Title: Kidney metabolites after unilateral ischemia-reperfusion versus sham in mice, day 10 (positive ion mode)

In male C57BL/6 mice, 45 minutes of clamping of the right renal pedicle followed by reperfusion produced acute kidney injury that progresses toward fibrosis. Sham-operated mice served as controls, and the injured mice received daily vehicle injections from day 3. Kidney tissue was profiled by untargeted liquid chromatography-mass spectrometry at day 10.

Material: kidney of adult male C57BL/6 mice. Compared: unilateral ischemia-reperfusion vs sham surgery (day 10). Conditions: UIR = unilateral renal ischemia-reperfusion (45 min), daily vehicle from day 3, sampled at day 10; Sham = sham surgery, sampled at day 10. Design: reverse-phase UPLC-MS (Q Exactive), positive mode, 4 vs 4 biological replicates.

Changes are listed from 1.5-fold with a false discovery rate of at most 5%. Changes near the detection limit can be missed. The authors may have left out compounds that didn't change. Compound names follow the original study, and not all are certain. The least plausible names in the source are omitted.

Of 55 compounds compared, 5 were higher and 36 lower in “UIR” than in “Sham”.

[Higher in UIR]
Metabolite	Factor	Replicates agreeing	q
AMP	22×	4/4	3e-05
Uric acid	5.2×	4/4	7e-05
Sphingosine	2.4×	4/4	0.007
CAR 16:0	2.2×	4/4	0.005
Phosphoethanolamine	1.8×	4/4	0.004

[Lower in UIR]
Compound	Factor	Replicates agreeing	q
CDP-choline	60×	4/4	7e-05
IMP	37×	4/4	0.001
Hippuric acid	21×	4/4	0.0009
Kynurenic acid	20×	4/4	7e-06
5-Hydroxylysine	16×	4/4	5e-07
S-Adenosylhomocysteine	16×	2/2	0.0004
Phenylacetylglycine	9.2×	4/4	0.0002
1-Methylhistidine	9.1×	4/4	2e-05
Carnosine	8×	4/4	2e-05
GMP	6.5×	4/4	0.0009
N6-Acetyllysine	6×	4/4	7e-06
Methionine	5.3×	4/4	0.0001
Thiamine	5.2×	4/4	0.0009
Guanosine	4.7×	4/4	2e-05
Riboflavin	4.2×	4/4	0.002
Creatinine	4.2×	4/4	2e-05
Pantothenic acid	4×	4/4	0.0009
Ergothioneine	4×	4/4	0.01
UMP	4×	4/4	0.001
Argininosuccinic acid	4×	4/4	0.01
Thiamine monophosphate	3.9×	4/4	0.01
Uridine	3.8×	4/4	0.002
Nicotinamide	3.2×	4/4	0.001
Arginine	3.1×	4/4	0.01
Valine	2.8×	4/4	0.02
Corticosterone	2.8×	4/4	0.0009
CMP	2.3×	4/4	0.0004
Histidine	2.2×	4/4	0.002
5'-Methylthioadenosine	2.2×	4/4	0.0009
Lysine	2.1×	4/4	0.007
Tyrosine	2×	2/2	0.01
Proline	1.7×	4/4	0.009
Betaine	1.6×	4/4	0.009
Serine	1.6×	4/4	0.01
Threonine	1.6×	4/4	0.006
Phenylalanine	1.5×	4/4	0.02

Hippuric acid, phenylacetylglycine and kynurenic acid, organic anions that the proximal tubule takes up and secretes, fall steeply in the injured kidneys, alongside arginine, argininosuccinic acid, creatinine and many amino acids and nucleotides. Palmitoylcarnitine (CAR 16:0), sphingosine and uric acid rise, and AMP is sharply higher while IMP and GMP are lower. Loss of tubular epithelium and gain of inflammatory and fibrotic tissue contribute to these changes, and the compounds listed were those that differed between groups.